SE 29:1_16:0

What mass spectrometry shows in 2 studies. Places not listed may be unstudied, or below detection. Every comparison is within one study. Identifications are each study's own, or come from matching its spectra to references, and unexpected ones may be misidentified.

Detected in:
  root (Arabidopsis thaliana)	2 studies
  shoot (Arabidopsis thaliana)	1 study

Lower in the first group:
  30 ng/ml tunicamycin vs 0.003% DMSO mock, ire1a ire1b double mutant [shoots of 14-day-old Arabidopsis thaliana seedlings grown in vitro]: 2x (n=6)
  100 ng/ml tunicamycin vs 0.01% DMSO mock, ire1a ire1b double mutant [shoots of 14-day-old Arabidopsis thaliana seedlings grown in vitro]: 2.4x (n=6)
  ire1a ire1b double mutant vs wild type, both on 30 ng/ml tunicamycin [shoots of 14-day-old Arabidopsis thaliana seedlings grown in vitro]: 2x (n=6)
  ire1a ire1b double mutant vs wild type, both on 100 ng/ml tunicamycin [shoots of 14-day-old Arabidopsis thaliana seedlings grown in vitro]: 1.7x (n=6)